Targeted polar metabolites in whole wild-type Caenorhabditis elegans at the L4/young adult stage

Wild-type (N2) worms were synchronized by bleaching, arrested at the L1 stage, then grown for 48 hours at 20 °C on standard NGM plates seeded with E. coli OP50 until they reached the L4/young adult stage. Whole animals were extracted and measured with a targeted LC-MS/MS panel of water-soluble metabolites. These untreated animals served as controls in a study of PGPH enzymes, the worm counterparts of mammalian glycerol-3-phosphate phosphatase, which converts glycerol 3-phosphate to glycerol.

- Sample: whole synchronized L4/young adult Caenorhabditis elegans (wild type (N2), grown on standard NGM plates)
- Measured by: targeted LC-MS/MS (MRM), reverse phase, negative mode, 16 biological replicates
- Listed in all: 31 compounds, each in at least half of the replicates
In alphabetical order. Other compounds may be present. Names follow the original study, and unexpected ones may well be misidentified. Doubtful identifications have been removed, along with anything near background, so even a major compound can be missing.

2-Oxoglutaric acid; Acetoacetyl-CoA; Acetyl-CoA; Adenosine; ADP; Alanine; AMP; Arginine; Aspartic acid; ATP; cAMP; cGMP; Citric acid; Dihydroxyacetone phosphate; Fumaric acid; GDP; Glutamine; Glutathione; Glutathione disulfide; Glycerol 3-phosphate; GMP; Lactic acid; Leucine; Malic acid; NAD+; NADH.
NADP+; NADPH; Phosphoglycolic acid; Pyruvic acid; Succinic acid.

The panel is a fixed list of central metabolites and is not ranked by abundance. It covers glycolytic and glycerol-metabolism intermediates (dihydroxyacetone phosphate, glycerol 3-phosphate, pyruvate, lactate), TCA-cycle acids, adenine and guanine nucleotides, NAD(P) cofactors, glutathione and a few amino acids. Glycerol itself is not part of this panel, and the worms were harvested with bacterial food in the gut, which may contribute some signal.